Title: Cerebronic acid

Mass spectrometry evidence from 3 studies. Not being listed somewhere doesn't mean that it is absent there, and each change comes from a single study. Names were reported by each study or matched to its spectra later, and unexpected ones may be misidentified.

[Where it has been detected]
colon (Homo sapiens) — 1 study
brain (Mus musculus) — 1 study
cecal content (Rattus norvegicus) — 1 study
blood serum (Rattus norvegicus) — 1 study